== Metabolites of human serum from adults without intracerebral hemorrhage (negative-ion LC-MS) ==

Fasting venous serum was collected from hospital patients aged 18 to 65 without intracerebral hemorrhage, who served as controls in a study of bleeding stroke. Metabolites were extracted with methanol and acetonitrile and profiled by untargeted reversed-phase liquid chromatography and high-resolution mass spectrometry in negative ion mode. Intracerebral hemorrhage is bleeding into the brain tissue after a blood vessel ruptures.

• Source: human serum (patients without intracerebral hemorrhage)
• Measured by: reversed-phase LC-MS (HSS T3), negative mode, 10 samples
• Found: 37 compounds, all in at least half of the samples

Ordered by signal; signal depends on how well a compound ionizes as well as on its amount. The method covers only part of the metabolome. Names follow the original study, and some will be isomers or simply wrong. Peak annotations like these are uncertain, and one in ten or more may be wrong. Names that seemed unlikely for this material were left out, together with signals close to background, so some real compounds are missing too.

• Tryptophan
• LPE 16:0
• FA 18:2
• FA 18:1
• Ketoleucine
• Citric acid
• LPE 18:1
• LPE 18:0
• Indoxyl sulfate
• 3-Hydroxybutyric acid
• Glycocholic acid
• Cortisol
• Pyroglutamic acid
• Lauric acid
• Tyrosine
• Phenylacetylglutamine
• FA 16:1
• Indolelactic acid
• Tetradecanedioic acid
• Hydroxyphenyllactic acid
• Azelaic acid
• Glu-Leu
• Cholic acid
• Glu-Phe
• Indole-3-propionic acid
• Dodecanedioic acid
• Glycolithocholic acid
• Sebacic acid
• 2-Oxoglutaric acid
• Taurocholic acid
• Fructose
• Succinic acid
• Phenyllactic acid
• Xanthine
• Hippuric acid
• N2,N2-Dimethylguanosine
• Hypoxanthine

Tryptophan, lysophosphatidylethanolamines and free fatty acids such as linoleic and oleic acid lead the list, alongside the ketone body 3-hydroxybutyric acid, citric acid and conjugated bile acids. Several gut microbial products appear, including indoxyl sulfate, phenylacetylglutamine, indole-3-propionic acid and hippuric acid. Untargeted signal intensity depends strongly on how well each compound ionizes, so ranks compare poorly across chemical classes.